**Polar metabolites in mature milk of Nubian goats (Capra hircus), negative ion mode**

Milk was collected from Nubian dairy goats at least two weeks after kidding and extracted with cold methanol, acetonitrile and water to capture small water-soluble molecules. Extracts were separated by hydrophilic interaction chromatography and detected by high-resolution mass spectrometry in negative ion mode. This mode favours acids, nucleotides, sugar phosphates and anionic lipids.

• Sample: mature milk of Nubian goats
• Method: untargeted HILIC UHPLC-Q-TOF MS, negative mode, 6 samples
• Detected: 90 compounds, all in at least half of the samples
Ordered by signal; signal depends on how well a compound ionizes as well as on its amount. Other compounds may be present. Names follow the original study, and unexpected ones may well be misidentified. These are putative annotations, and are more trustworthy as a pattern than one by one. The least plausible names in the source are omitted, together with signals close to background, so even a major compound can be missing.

• Uridine
• Allantoin
• UDP-glucose
• Citric acid
• Palmitic acid
• N-Acetylglucosamine 1-phosphate
• Inosine
• UDP-N-acetylglucosamine
• Taurine
• 4-Pyridoxic acid
• Glycerophosphoethanolamine
• Malic acid
• Stearic acid
• 2-Oxoglutaric acid
• 2-Hydroxyglutaric acid
• Glutamic acid
• Orotic acid
• GDP-fucose
• Adenine
• PE 36:3
• cis-Aconitic acid
• Uric acid
• GDP-mannose
• Glycerol 3-phosphate
• PC 36:3
• Isoleucine
• PC 34:2
• Dehydroascorbic acid
• LPA 18:0
• Benzoic acid
• 3'-Galactosyllactose
• Carbamoylaspartic acid
• PE 36:4
• Galactose
• Pentadecanoic acid
• N-Acetylneuraminic acid
• PE 36:2
• PI 36:2
• PC 36:4
• LPE 18:1
• Serine
• PI 16:0_18:1
• CMP-N-acetylneuraminic acid
• PE 34:2
• Valine
• CDP-ethanolamine
• CMP
• Deoxyinosine
• Kynurenic acid
• Cholesterol sulfate
• PE 38:5
• Riboflavin
• 3-Hydroxybutyric acid
• PS 18:0_18:2
• Ornithine
• N2,N2-Dimethylguanosine
• Indoxyl sulfate
• Phosphoethanolamine
• PC 34:3
• PI 38:4
• Proline
• Isobutyrylglycine
• Threonine
• Pyridoxal
• FA 13:0
• 2-Hydroxybutyric acid
• Hydroxyphenyllactic acid
• PI 38:5
• LPC 18:0
• Arachidic acid
• PE 34:3
• 2-Phosphoglyceric acid
• N-Acetylglutamic acid
• UDP-glucuronic acid
• LPE 16:0
• Hypotaurine
• PE 34:1
• Disialyllactose
• Pseudouridine
• PE P-16:0/20:4
• PC 32:2
• Dihydroxyacetone phosphate
• GMP
• Ascorbic acid
• Azelaic acid
• N-Acetylglucosamine
• 3-Hydroxyoctanoic acid
• IMP
• PS 18:0_20:4
• FA 24:1

Uridine and allantoin give the strongest signals. Nucleotide sugars such as UDP-glucose and UDP-N-acetylglucosamine are also prominent; these are precursors for lactose and milk glycan synthesis in the mammary gland. Orotic acid, a pyrimidine intermediate characteristic of ruminant milk, is also detected, along with citrate and other tricarboxylic acid cycle intermediates. Signal intensity depends on how well each compound ionizes, so ranks are not a direct measure of concentration.